Faecal metabolites of patients with rectal adenocarcinoma before and after neoadjuvant therapy (negative-mode LC-MS)

Stool samples from patients with rectal adenocarcinoma were profiled by untargeted liquid chromatography–mass spectrometry, and samples taken after neoadjuvant therapy were compared with samples taken before treatment. Neoadjuvant therapy for rectal cancer is usually chemotherapy, radiotherapy or both, given before surgery to shrink the tumour. Faecal metabolites reflect diet, the gut microbiota and the host, so treatment can act on them through any of these routes.

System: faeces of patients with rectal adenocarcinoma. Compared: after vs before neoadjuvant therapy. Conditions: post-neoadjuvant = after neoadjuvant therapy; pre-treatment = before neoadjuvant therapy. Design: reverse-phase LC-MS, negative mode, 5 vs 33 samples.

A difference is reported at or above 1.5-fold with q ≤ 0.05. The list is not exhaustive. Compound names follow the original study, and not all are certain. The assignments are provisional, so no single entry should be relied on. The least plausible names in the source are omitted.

Of 59 compounds tested, none was higher and 1 lower in “post-neoadjuvant” than in “pre-treatment”.

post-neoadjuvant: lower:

| Compound | Fold | Consistent replicates | q |
| --- | --- | --- | --- |
| 3-Hydroxybenzoic acid | 6.1× | 5/5 | 0.03 |

3-Hydroxybenzoic acid is lower after treatment. It is a product of gut-microbial breakdown of dietary polyphenols such as flavonoids. The post-treatment samples come from a small subset of patients and are compared mostly with other individuals, and diet and medication also change during therapy, so the difference cannot be attributed to the treatment itself.